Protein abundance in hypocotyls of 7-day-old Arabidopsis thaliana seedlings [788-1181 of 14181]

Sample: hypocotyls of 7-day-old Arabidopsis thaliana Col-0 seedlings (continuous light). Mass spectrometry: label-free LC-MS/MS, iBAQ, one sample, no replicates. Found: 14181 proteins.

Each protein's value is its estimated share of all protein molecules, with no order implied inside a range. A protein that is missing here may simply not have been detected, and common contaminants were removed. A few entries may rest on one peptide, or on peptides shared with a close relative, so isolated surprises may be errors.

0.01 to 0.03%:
symbol,protein id,description
AAC2,P40941,"ADP,ATP carrier protein 2, mitochondrial"
accD,P56765,"Acetyl-coenzyme A carboxylase carboxyl transferase subunit beta, chloroplastic"
ACLA-3,O80526,ATP-citrate synthase alpha chain protein 3
ACP4,Q9SW21,"Acyl carrier protein 4, chloroplastic"
ACS,B9DGD6,"Acetyl-coenzyme A synthetase, chloroplastic/glyoxysomal"
ADG2,P55229,"Glucose-1-phosphate adenylyltransferase large subunit 1, chloroplastic"
AED3,O04496,Aspartyl protease AED3
AER,Q39172,NADPH-dependent oxidoreductase 2-alkenal reductase
AGT2,Q940M2,"Alanine--glyoxylate aminotransferase 2 homolog 1, mitochondrial"
AIM1,Q9ZPI6,Peroxisomal fatty acid beta-oxidation multifunctional protein AIM1
AIP1-2,Q9LV35,Actin-interacting protein 1-2
AKHSDH1,Q9SA18,"Bifunctional aspartokinase/homoserine dehydrogenase 1, chloroplastic"
ALATS,P36428,Alanine--tRNA ligase
ALDH2C4,Q56YU0,Aldehyde dehydrogenase family 2 member C4
ALDH5F1,Q9SAK4,"Succinate-semialdehyde dehydrogenase, mitochondrial"
ALDH6B2,Q0WM29,"Methylmalonate-semialdehyde dehydrogenase [acylating], mitochondrial"
ALDH7B4,Q9SYG7,Aldehyde dehydrogenase family 7 member B4
ANN2,Q9XEE2,Annexin D2
AOC4,Q93ZC5,"Allene oxide cyclase 4, chloroplastic"
APK1,Q43295,"Adenylyl-sulfate kinase 1, chloroplastic"
APM1,Q8VZH2,Aminopeptidase M1
APS2,Q43870,ATP sulfurylase 2
APX3,Q42564,L-ascorbate peroxidase 3
ARL8A,Q8VY57,ADP-ribosylation factor-like protein 8a
ASPG1,Q9LS40,Protein ASPARTIC PROTEASE IN GUARD CELL 1
AT14A,AT3G28300,
At1g09620,F4I116,"Leucine--tRNA ligase, cytoplasmic"
At1g12010,O65378,1-aminocyclopropane-1-carboxylate oxidase 3
At1g14210,AT1G14210,Uncharacterized protein
AT1G15140,AT1G15140,
At1g19130,AT1G19130,RmlC-like jelly roll fold protein
At1g29470,Q6NPR7,Probable methyltransferase PMT24
At1g29880,O23627,"Glycine--tRNA ligase, mitochondrial 1"
At1g32220,Q9FVR6,"Uncharacterized protein At1g32220, chloroplastic"
AT1G51400,AT1G51400,
At1g52360,Q9C827,Coatomer subunit beta'-2
At1g52510,AT1G52510,(thale cress) hypothetical protein
At1g52740,Q9C944,Probable histone H2A variant 3
At1g56580,AT1G56580,(thale cress) hypothetical protein
At1g62020,Q94A40,Coatomer subunit alpha-1
At1g67280,Q8W593,"Probable lactoylglutathione lyase, chloroplastic"
At1g67750,Q9FXD8,Probable pectate lyase 5
AT1G70770,AT1G70770,
At1g72230,AT1G72230,(thale cress) hypothetical protein
At1g73230,Q9CAT7,Nascent polypeptide-associated complex subunit beta
AT1G74910,AT1G74910,
At1g75300,AT1G75300,At1g75300
At2g05830,Q9ZUG4,Methylthioribose-1-phosphate isomerase
At2g20360,Q9SK66,"NADH dehydrogenase [ubiquinone] 1 alpha subcomplex subunit 9, mitochondrial"
At2g20490,Q93XX8,H/ACA ribonucleoprotein complex subunit 3-like protein
At2g20760,Q9SKU1,Clathrin light chain 1
At2g21870,Q9SJ12,"Probable ATP synthase 24 kDa subunit, mitochondrial"
At2g22230,AT2G22230,3-hydroxyacyl-[acyl-carrier-protein] dehydratase
AT2G30200,AT2G30200,
At2g32520,AT2G32520,Alpha/beta-Hydrolases superfamily protein
At2g33845,AT2G33845,Expressed protein
At2g34700,AT2G34700,Pollen Ole e 1 allergen and extensin family protein
At2g40660,AT2G40660,"Nucleic acid-binding, OB-fold-like protein"
At2g45300,P05466,"3-phosphoshikimate 1-carboxyvinyltransferase, chloroplastic"
At3g08740,AT3G08740,Elongation factor P (EF-P) family protein
At3g11710,Q9ZPI1,"Lysine--tRNA ligase, cytoplasmic"
At3g14220,Q9LJP2,GDSL esterase/lipase At3g14220
At3g15020,Q9LKA3,"Malate dehydrogenase 2, mitochondrial"
At3g15090,AT3G15090,AT3g15090/K15M2_24
At3g15260,Q9LDA7,Probable protein phosphatase 2C 39
At3g44330,AT3G44330,Nicalin
AT3G47800,AT3G47800,
At3g49470,Q94JX9,Nascent polypeptide-associated complex subunit alpha-like protein 2
At3g56130,AT3G56130,Lipoyl-binding domain-containing protein
At3g57050,P53780,"Cystathionine beta-lyase, chloroplastic"
At4g02360,AT4G02360,T14P8.17
At4g09670,Q9SZ83,Uncharacterized oxidoreductase At4g09670
At4g13180,AT4G13180,Uncharacterized protein
At4g22670,Q93YR3,FAM10 family protein At4g22670
At4g23895,AT4G23895,AT4G23895 protein
At4g24780,Q9C5M8,Probable pectate lyase 18
At4g24830,Q9SZX3,"Argininosuccinate synthase, chloroplastic"
At4g29680,AT4G29680,Alkaline-phosphatase-like family protein
At4g30220,Q9SUM2,Probable small nuclear ribonucleoprotein F
At4g36195,AT4G36195,Prolyl carboxypeptidase like protein
At4g38220,AT4G38220,N-acyl-aliphatic-L-amino acid amidohydrolase
At5g01650,AT5G01650,Tautomerase/MIF superfamily protein
At5g02560,Q9LZ46,Probable histone H2A.4
At5g05010,Q93Y22,Coatomer subunit delta
At5g06060,Q9LHT0,Tropinone reductase homolog At5g06060
At5g09550,Q9LXC0,Guanosine nucleotide diphosphate dissociation inhibitor At5g09550
At5g13980,Q8LPJ3,Probable alpha-mannosidase At5g13980
At5g14590,Q8LPJ5,"Isocitrate dehydrogenase [NADP], chloroplastic/mitochondrial"
At5g16450,Q9FFE0,Putative 4-hydroxy-4-methyl-2-oxoglutarate aldolase 2
AT5G16660,AT5G16660,
At5g24490,AT5G24490,30S ribosomal protein
At5g27470,Q39230,"Serine--tRNA ligase, cytoplasmic"
At5g56260,Q9FH13,Putative 4-hydroxy-4-methyl-2-oxoglutarate aldolase 3
AT5G60160,AT5G60160,
At5g66420,AT5G66420,AT5g66420/K1F13_7
atpI,P56758,"ATP synthase subunit a, chloroplastic"
ATTI4,Q8RYE7,Defensin-like protein 196
BAG7,Q9LVA0,BAG family molecular chaperone regulator 7
BCA4,Q94CE4,Beta carbonic anhydrase 4
BCCP1,Q42533,"Biotin carboxyl carrier protein of acetyl-CoA carboxylase 1, chloroplastic"
BFRUCT4,Q39041,"Acid beta-fructofuranosidase 4, vacuolar"
BGAL1,Q9SCW1,Beta-galactosidase 1
BGAL10,Q9FN08,Beta-galactosidase 10
BGLU18,Q9SE50,Beta-D-glucopyranosyl abscisate beta-glucosidase
BSD2,Q9SN73,"Protein BUNDLE SHEATH DEFECTIVE 2, chloroplastic"
BXL4,Q9FLG1,Beta-D-xylosidase 4
CAC3,Q9LD43,"Acetyl-coenzyme A carboxylase carboxyl transferase subunit alpha, chloroplastic"
CAM6,Q03509,Calmodulin-6
CAP1,O65902,Cyclase-associated protein 1
CARB,Q42601,"Carbamoyl phosphate synthase arginine-specific large chain, chloroplastic"
CCD1,O65572,"Carotenoid 9,10(9',10')-cleavage dioxygenase 1"
CCT1,P28769,T-complex protein 1 subunit alpha
CCT2,Q940P8,T-complex protein 1 subunit beta
CCT3,Q84WV1,T-complex protein 1 subunit gamma
CCT4,Q9LV21,T-complex protein 1 subunit delta
CCT6B,Q8L7N0,T-complex protein 1 subunit zeta 2
CEQORH,Q9SV68,Chloroplast envelope quinone oxidoreductase homolog
CER2,Q39048,Protein ECERIFERUM 2
CGR2,Q9M2Y6,Probable pectin methylesterase CGR2
CHLD,Q9SJE1,"Magnesium-chelatase subunit ChlD, chloroplastic"
CHLM,Q9SW18,"Magnesium protoporphyrin IX methyltransferase, chloroplastic"
CLC2,O04209,Clathrin light chain 2
CLPP5,Q9S834,"ATP-dependent Clp protease proteolytic subunit 5, chloroplastic"
CML13,Q94AZ4,Probable calcium-binding protein CML13
CML27,Q9LE22,Probable calcium-binding protein CML27
COR47,P31168,Dehydrin COR47
COX2,P93285,Cytochrome c oxidase subunit 2
CP29A,Q43349,"29 kDa ribonucleoprotein, chloroplastic"
CPK3,Q42479,Calcium-dependent protein kinase 3
CPN10-2,O80504,"10 kDa chaperonin 2, chloroplastic"
CRD1,Q9M591,"Magnesium-protoporphyrin IX monomethyl ester [oxidative] cyclase, chloroplastic"
CURT1A,O04616,"Protein CURVATURE THYLAKOID 1A, chloroplastic"
CWINV1,Q43866,"Beta-fructofuranosidase, insoluble isoenzyme CWINV1"
CYC1-1,Q9LK29,"Cytochrome c1 1, heme protein, mitochondrial"
CYN,O22683,Cyanate hydratase
CYOP,Q949P2,Probable cytosolic oligopeptidase A
CYP19-3,Q38867,Peptidyl-prolyl cis-trans isomerase CYP19-3
CYP19-4,Q8LDP4,Peptidyl-prolyl cis-trans isomerase CYP19-4
CYP73A5,P92994,Trans-cinnamate 4-monooxygenase
CYP83B1,O65782,Cytochrome P450 83B1
CYS1,Q945Q1,Cysteine proteinase inhibitor 1
CYS4,Q84WT8,Cysteine proteinase inhibitor 4
CYTB5-C,Q9ZNV4,Cytochrome B5 isoform C
CYTC-1,O23138,Cytochrome c-1
DAPF,Q9LFG2,"Diaminopimelate epimerase, chloroplastic"
DEGP1,O22609,"Protease Do-like 1, chloroplastic"
DHAD,Q9LIR4,"Dihydroxy-acid dehydratase, chloroplastic"
DHAR2,Q9FRL8,Glutathione S-transferase DHAR2
DHAR3,Q8LE52,"Glutathione S-transferase DHAR3, chloroplastic"
DIR16,Q7Y225,Dirigent protein 16
DIR20,Q9C891,Dirigent protein 20
DIR6,Q9SUQ8,Dirigent protein 6
DIT1,Q9LXV3,"Dicarboxylate transporter 1, chloroplastic"
DJ1B,Q9MAH3,Protein DJ-1 homolog B
ECR,Q9M2U2,Very-long-chain enoyl-CoA reductase
EIF6-2,Q9M060,Eukaryotic translation initiation factor 6-2
EMB1241,AT5G17710,
EMB1467,Q9FGI6,"NADH dehydrogenase [ubiquinone] iron-sulfur protein 1, mitochondrial"
EMB3003,Q9C8P0,"Dihydrolipoyllysine-residue acetyltransferase component 5 of pyruvate dehydrogenase complex, chloroplastic"
ENH1,AT5G17170,
ENO1,Q9C9C4,"Enolase 1, chloroplastic"
ENODL14,Q9SK27,Early nodulin-like protein 14
ENODL15,Q9SZ51,Early nodulin-like protein 15
EXPA5,Q38864,Expansin-A5
EXPA6,Q38865,Expansin-A6
FBA6,Q9SJQ9,"Fructose-bisphosphate aldolase 6, cytosolic"
FDH1,Q9S7E4,"Formate dehydrogenase, chloroplastic/mitochondrial"
FKBP62,Q38931,Peptidyl-prolyl cis-trans isomerase FKBP62
FLA1,Q9FM65,Fasciclin-like arabinogalactan protein 1
FLA9,Q9ZWA8,Fasciclin-like arabinogalactan protein 9
FMOGS-OX3,Q9SXE1,Flavin-containing monooxygenase FMO GS-OX3
FRO1,Q9FJW4,"NADH dehydrogenase [ubiquinone] iron-sulfur protein 4, mitochondrial"
FTRC,Q9SJ89,"Ferredoxin-thioredoxin reductase catalytic chain, chloroplastic"
FTSH5,Q9FH02,"ATP-dependent zinc metalloprotease FTSH 5, chloroplastic"
FUM1,P93033,"Fumarate hydratase 1, mitochondrial"
FUM2,Q9FI53,Fumarate hydratase 2
GAL1,Q9SEE5,Galactokinase
GAMMACA1,Q9FWR5,"Gamma carbonic anhydrase 1, mitochondrial"
GAMMACA3,Q94AU7,"Gamma carbonic anhydrase 3, mitochondrial"
GAPA2,Q9LPW0,"Glyceraldehyde-3-phosphate dehydrogenase GAPA2, chloroplastic"
GASA14,Q9LFR3,Gibberellin-regulated protein 14
GDPDL3,Q9SZ11,Glycerophosphodiester phosphodiesterase GDPDL3
GDPDL4,Q9FJ62,Glycerophosphodiester phosphodiesterase GDPDL4
GEP,Q8VZF3,"Probable glutamyl endopeptidase, chloroplastic"
GLL22,Q1H583,GDSL esterase/lipase 22
GLX2-2,O24496,Hydroxyacylglutathione hydrolase cytoplasmic
GLYK,Q944I4,"D-glycerate 3-kinase, chloroplastic"
GRF1,P42643,14-3-3-like protein GF14 chi
GRXC4,Q8LFQ6,Glutaredoxin-C4
GRXS12,Q8LBS4,"Monothiol glutaredoxin-S12, chloroplastic"
GSTL3,Q9LZ06,Glutathione S-transferase L3
GSTU5,P46421,Glutathione S-transferase U5
HACL,Q9LF46,2-hydroxyacyl-CoA lyase
HCF244,O65502,"Protein HIGH CHLOROPHYLL FLUORESCENCE PHENOTYPE 244, chloroplastic"
HDT3,Q9LZR5,Histone deacetylase HDT3
HEL,P43082,Hevein-like preproprotein
HISN1A,Q9S762,"ATP phosphoribosyltransferase 1, chloroplastic"
HP30-1,Q9SCK3,Chloroplastic import inner membrane translocase subunit HP30-1
HSK,Q8L7R2,Homoserine kinase
HSP70-10,Q9LDZ0,"Heat shock 70 kDa protein 10, mitochondrial"
HSP70-7,Q9LTX9,"Heat shock 70 kDa protein 7, chloroplastic"
HSP70-9,Q8GUM2,"Heat shock 70 kDa protein 9, mitochondrial"
IBI1,Q9M084,"Aspartate--tRNA ligase 2, cytoplasmic"
IGMT4,Q9LPU8,Indole glucosinolate O-methyltransferase 4
IMPA1,Q96321,Importin subunit alpha-1
IMPA2,F4JL11,Importin subunit alpha-2
IPS1,P42801,Inositol-3-phosphate synthase isozyme 1
IPS3,Q9LX12,Probable inositol 3-phosphate synthase isozyme 3
ISPG,F4K0E8,"4-hydroxy-3-methylbut-2-en-1-yl diphosphate synthase (ferredoxin), chloroplastic"
KAB1,O23016,Probable voltage-gated potassium channel subunit beta
KAS2,Q9C9P4,"3-oxoacyl-[acyl-carrier-protein] synthase II, chloroplastic"
KCR1,Q8L9C4,Very-long-chain 3-oxoacyl-CoA reductase 1
LHCB2.2,Q9S7J7,"Chlorophyll a-b binding protein 2.2, chloroplastic"
LOX1,Q06327,Linoleate 9S-lipoxygenase 1
LRX5,Q9SN46,Leucine-rich repeat extensin-like protein 5
LTP2,Q9S7I3,Non-specific lipid-transfer protein 2
LTPG6,F4I082,Non-specific lipid transfer protein GPI-anchored 6
LYM1,Q93ZH0,LysM domain-containing GPI-anchored protein 1
MPA1,Q8H0S9,Puromycin-sensitive aminopeptidase
MPH1,Q9FL44,Protein MAINTENANCE OF PSII UNDER HIGH LIGHT 1
MSBP1,Q9XFM6,Membrane steroid-binding protein 1
MSR4,P54150,"Peptide methionine sulfoxide reductase A4, chloroplastic"
MSRB2,Q9C5C8,"Peptide methionine sulfoxide reductase B2, chloroplastic"
MUR1,P93031,"GDP-mannose 4,6 dehydratase 2"
MVD1,O23722,"Diphosphomevalonate decarboxylase MVD1, peroxisomal"
NAD7,P93306,NADH dehydrogenase [ubiquinone] iron-sulfur protein 2
NADP-ME1,O82191,NADP-dependent malic enzyme 1
NAP1;1,Q9SZI2,Nucleosome assembly protein 1;1
NAP1;2,Q9ZUP3,Nucleosome assembly protein 1;2
NCL,Q8L636,Sodium/calcium exchanger NCL
NIA2,P11035,Nitrate reductase [NADH] 2
NMT1,Q9FR44,Phosphoethanolamine N-methyltransferase 1
NOP56,AT1G56110,
NRP1,Q9CA59,NAP1-related protein 1
NTRC,O22229,NADPH-dependent thioredoxin reductase 3
OBAP1A,Q9ZVY7,Oil body-associated protein 1A
OBAP2A,Q941A4,Oil body-associated protein 2A
OEP24B,Q8H0Y1,"Outer envelope pore protein 24B, chloroplastic"
OTC,O50039,"Ornithine transcarbamylase, chloroplastic"
PAA2,O81147,Proteasome subunit alpha type-6-B
PAB4,O22173,Polyadenylate-binding protein 4
PAB8,Q9FXA2,Polyadenylate-binding protein 8
PAC1,O81148,Proteasome subunit alpha type-4-A
PAD1,P30186,Proteasome subunit alpha type-7-A
PAE11,Q9FH82,Pectin acetylesterase 11
PAE7,Q940J8,Pectin acetylesterase 7
PAP1,O81439,"Probable plastid-lipid-associated protein 1, chloroplastic"
PAP10,Q9SIV9,Purple acid phosphatase 10
PAP3,O82291,"Probable plastid-lipid-associated protein 3, chloroplastic"
PATL1,Q56WK6,Patellin-1
PATL3,Q56Z59,Patellin-3
PATL4,Q94C59,Patellin-4
PBB1,O23710,Proteasome subunit beta type-7-A
PBC1,Q9XI05,Proteasome subunit beta type-3-A
PBE1,O23717,Proteasome subunit beta type-5-A
PCNA,Q9M7Q7,Proliferating cellular nuclear antigen 1
PDC2,Q9FFT4,Pyruvate decarboxylase 2
PDH-E1 BETA,Q9C6Z3,"Pyruvate dehydrogenase E1 component subunit beta-2, chloroplastic"
PDIL2-3,O48773,Protein disulfide-isomerase 2-3
PELPK1,Q9LXB8,Protein PELPK1
PER44,Q93V93,Peroxidase 44
PER45,Q96522,Peroxidase 45
PER71,Q43387,Peroxidase 71
petB,P56773,Cytochrome b6
PFP-ALPHA2,Q9C9K3,Pyrophosphate--fructose 6-phosphate 1-phosphotransferase subunit alpha 2
PFP-BETA1,Q8W4M5,Pyrophosphate--fructose 6-phosphate 1-phosphotransferase subunit beta 1
PGDH2,O04130,"D-3-phosphoglycerate dehydrogenase 2, chloroplastic"
PGI1,Q8H103,"Glucose-6-phosphate isomerase 1, chloroplastic"
PGIC,P34795,"Glucose-6-phosphate isomerase, cytosolic"
PGMP,Q9SCY0,"Phosphoglucomutase, chloroplastic"
PHB3,O04331,"Prohibitin-3, mitochondrial"
PHS1,Q9LIB2,Alpha-glucan phosphorylase 1
PHS2,Q9SD76,"Alpha-glucan phosphorylase 2, cytosolic"
PIP1-1,P61837,Aquaporin PIP1-1
PIP2-4,Q9FF53,Probable aquaporin PIP2-4
PIP2-6,Q9ZV07,Probable aquaporin PIP2-6
PORC,O48741,"Protochlorophyllide reductase C, chloroplastic"
PPC1,Q9MAH0,Phosphoenolpyruvate carboxylase 1
PPC3-1.2,Q9SIU8,Probable protein phosphatase 2C 20
PPDK,O23404,"Pyruvate, phosphate dikinase 1, chloroplastic"
PPL1,P82538,"PsbP-like protein 1, chloroplastic"
PPOX1,P55826,"Protoporphyrinogen oxidase 1, chloroplastic"
PREP1,Q9LJL3,"Presequence protease 1, chloroplastic/mitochondrial"
PSB27-1,Q9LR64,"Photosystem II repair protein PSB27-H1, chloroplastic"
PTP1,O82656,Protein-tyrosine-phosphatase PTP1
PURA,Q96529,"Adenylosuccinate synthetase, chloroplastic"
PURA1,Q9SKZ1,Transcription factor Pur-alpha 1
PYD1,Q9LVI9,"Dihydropyrimidine dehydrogenase (NADP(+)), chloroplastic"
PYR1,O49686,Abscisic acid receptor PYR1
PYRE-F,Q42586,Uridine 5'-monophosphate synthase
RABB1C,P92963,Ras-related protein RABB1c
RABC1,O23657,Ras-related protein RABC1
RABE1C,P28186,Ras-related protein RABE1c
RAD52-2,Q9FIJ4,"DNA repair RAD52-like protein 2, chloroplastic"
RANBP1A,Q9LMK7,Ran-binding protein 1 homolog a
RBG8,Q03251,Glycine-rich RNA-binding protein 8
RCCR,Q8LDU4,"Red chlorophyll catabolite reductase, chloroplastic"
RER4,Q94CJ5,"Protein RETICULATA-RELATED 4, chloroplastic"
RFNR2,Q9S9P8,"Ferredoxin--NADP reductase, root isozyme 2, chloroplastic"
RFS5,Q9FND9,Probable galactinol--sucrose galactosyltransferase 5
RH11,Q8LA13,DEAD-box ATP-dependent RNA helicase 11
RH38,Q93ZG7,DEAD-box ATP-dependent RNA helicase 38
RHM1,Q9SYM5,"Trifunctional UDP-glucose 4,6-dehydratase/UDP-4-keto-6-deoxy-D-glucose 3,5-epimerase/UDP-4-keto-L-rhamnose-reductase RHM1"
RHM2,Q9LPG6,"Trifunctional UDP-glucose 4,6-dehydratase/UDP-4-keto-6-deoxy-D-glucose 3,5-epimerase/UDP-4-keto-L-rhamnose-reductase RHM2"
RPL11,Q9MAP3,Large ribosomal subunit protein uL11c
RPL13,Q9SYL9,Large ribosomal subunit protein uL13c
RPL13D,Q9FF90,Large ribosomal subunit protein eL13x
RPL19A,Q9SRX2,Large ribosomal subunit protein eL19x
RPL21,P51412,Large ribosomal subunit protein bL21c
RPL24,P92959,Large ribosomal subunit protein uL24c
RPL24B,P38666,Large ribosomal subunit protein eL24y
RPL27,Q9FLN4,Large ribosomal subunit protein bL27c
RPL32B,Q9FHG2,Large ribosomal subunit protein eL32y
RPL35B,O80626,Large ribosomal subunit protein uL29y
RPL5B,P49227,Large ribosomal subunit protein uL18y
RPL7C,P60039,Large ribosomal subunit protein uL30x
RPN10,P55034,26S proteasome non-ATPase regulatory subunit 4 homolog
RPN1A,Q9SIV2,26S proteasome non-ATPase regulatory subunit 2 homolog A
RPN2,Q93Z16,Dolichyl-diphosphooligosaccharide--protein glycosyltransferase subunit 2
RPN6,Q9LP45,26S proteasome non-ATPase regulatory subunit 11 homolog
RPP2B,Q9SLF7,Large ribosomal subunit protein P2y
RPS12A,Q9S9P1,Small ribosomal subunit protein eS12z
RPS12C,Q9SKZ3,Small ribosomal subunit protein eS12y
rps14,P56804,Small ribosomal subunit protein uS14c
RPS16C,Q42340,Small ribosomal subunit protein uS9x
RPS20,Q9ASV6,Small ribosomal subunit protein bS20c
RPS20B,Q9STY6,Small ribosomal subunit protein uS10y
RPS3A,Q9SIP7,Small ribosomal subunit protein uS3z
rps5,P93014,Small ribosomal subunit protein uS5c
RPS6,Q8VY91,Small ribosomal subunit protein bS6c
rps7-A,P61841,Small ribosomal subunit protein uS7cz/uS7cy
RPS7B,Q9M885,Small ribosomal subunit protein eS7y
rps8,P56801,Small ribosomal subunit protein uS8c
RPS9,Q9XJ27,Small ribosomal subunit protein uS9c
RPT3,Q9SEI4,26S proteasome regulatory subunit 6B homolog
RPT5B,O04019,26S proteasome regulatory subunit 6A homolog B
RTNLB2,Q9SUT9,Reticulon-like protein B2
RTNLB3,Q9SH59,Reticulon-like protein B3
SAHH2,Q9LK36,Adenosylhomocysteinase 2
SAR1A,O04834,Small COPII coat GTPase SAR1A
SBE2.2,Q9LZS3,"1,4-alpha-glucan-branching enzyme 2-2, chloroplastic/amyloplastic"
SBP1,O23264,Selenium-binding protein 1
SBT1.4,Q9LVJ1,Subtilisin-like protease SBT1.4
SBT1.7,O65351,Subtilisin-like protease SBT1.7
SCP2,Q9FMN0,Sterol carrier protein 2
SCPL34,Q0WPR4,Serine carboxypeptidase-like 34
SCPL35,Q9LEY1,Serine carboxypeptidase-like 35
SDH5,Q9SX77,"Succinate dehydrogenase subunit 5, mitochondrial"
SDRA,Q9S9W2,Short-chain dehydrogenase/reductase SDRA
SEC13A,Q9SRI1,Protein transport protein SEC13 homolog A
sks17,AT5G66920,
SPP2,Q9SJ66,Probable sucrose-phosphatase 2
SSL9,Q9M1J6,Protein STRICTOSIDINE SYNTHASE-LIKE 9
SSU1,Q9ZW85,3-isopropylmalate dehydratase small subunit 1
SUMO1,P55852,Small ubiquitin-related modifier 1
SVR3,F4K410,"Putative elongation factor TypA-like SVR3, chloroplastic"
SYNC1,Q9SW96,"Asparagine--tRNA ligase, cytoplasmic 1"
TGG1,P37702,Myrosinase 1
THF1,Q9SKT0,"Protein THYLAKOID FORMATION 1, chloroplastic"
THRRS,O04630,"Threonine--tRNA ligase, mitochondrial 1"
TIC55,Q9SK50,"Protein TIC 55, chloroplastic"
TIC62,Q8H0U5,"Protein TIC 62, chloroplastic"
TIF3A1,Q9LD55,Eukaryotic translation initiation factor 3 subunit A
TIF3B1,Q9C5Z1,Eukaryotic translation initiation factor 3 subunit B
TIF3C1,O49160,Eukaryotic translation initiation factor 3 subunit C
TIF3K1,Q9SZA3,Eukaryotic translation initiation factor 3 subunit K
TIL,Q9FGT8,Temperature-induced lipocalin-1
TIR,Q9SSN3,Toll/interleukin-1 receptor-like protein
TL29,P82281,"Thylakoid lumenal 29 kDa protein, chloroplastic"
TMN12,F4JRE0,Transmembrane 9 superfamily member 12
TMN9,Q9C5N2,Transmembrane 9 superfamily member 9
TOC75-3,Q9STE8,"Protein TOC75-3, chloroplastic"
TPP2,F4JVN6,Tripeptidyl-peptidase 2
TS2,Q9SSP5,"Threonine synthase 2, chloroplastic"
TSA1,Q42529,"Tryptophan synthase alpha chain, chloroplastic"
TSB2,P25269,"Tryptophan synthase beta chain 2, chloroplastic"
TSN1,Q8VZG7,Ribonuclease TUDOR 1
TSN2,Q9FLT0,Ribonuclease TUDOR 2
UBA1,P93028,Ubiquitin-activating enzyme E1 1
UBC2,P42745,Ubiquitin-conjugating enzyme E2 2
UBC36,Q9FZ48,Ubiquitin-conjugating enzyme E2 36
UBP1C,Q9LJH8,Oligouridylate-binding protein 1C
UCR1-1,Q94JS0,"Cytochrome b-c1 complex subunit Rieske-1, mitochondrial"
UEV1C,Q9SJ44,Ubiquitin-conjugating enzyme E2 variant 1C
UGP2,Q9M9P3,UTP--glucose-1-phosphate uridylyltransferase 2
UGT78D1,Q9S9P6,Flavonol-3-O-rhamnosyltransferase
UMK3,O04905,UMP-CMP kinase 3
UPP,Q9M336,"Uracil phosphoribosyltransferase, chloroplastic"
VEP1,Q9STX2,"3-oxo-Delta(4,5)-steroid 5-beta-reductase"
VHA-D,Q9XGM1,V-type proton ATPase subunit D
VHA-d2,Q9LHA4,V-type proton ATPase subunit d2
VPS29,Q9STT2,Vacuolar protein sorting-associated protein 29
WIN1,Q9M8M7,"Acetylornithine aminotransferase, chloroplastic/mitochondrial"
YMF19,P93303,ATP synthase protein YMF19